== Metabolites detected in Saccharomyces cerevisiae strains XP and S288C by reverse-phase LC-MS, positive mode ==

The robust, fast-growing strain XP and the reference laboratory strain S288C were grown to mid-log phase in a fermentation medium with normal or 30% glucose. Cells were captured on filters, washed within seconds, and extracted in cold acetonitrile and water. Untargeted reverse-phase LC-MS/MS in positive-ion mode was used to identify metabolites, which are listed here for all samples pooled.

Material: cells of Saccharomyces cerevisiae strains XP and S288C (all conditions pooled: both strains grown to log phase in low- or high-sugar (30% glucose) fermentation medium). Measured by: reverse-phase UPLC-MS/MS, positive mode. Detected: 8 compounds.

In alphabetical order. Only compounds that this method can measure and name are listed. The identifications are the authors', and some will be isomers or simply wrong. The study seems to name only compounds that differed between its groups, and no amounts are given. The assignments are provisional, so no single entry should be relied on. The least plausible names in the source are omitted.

- Cystathionine
- Glycerophosphocholine
- Nicotinamide riboside
- NMN
- Pyroglutamic acid
- Tryptophan
- UDP-N-acetylglucosamine
- UMP

Nicotinamide riboside and NMN are both precursors in the salvage routes that make NAD+. Cystathionine is an intermediate of the transsulfuration pathway between homocysteine and cysteine. UMP and UDP-N-acetylglucosamine represent pyrimidine nucleotide and cell-wall chitin precursor metabolism, and no amounts are given for any of these names.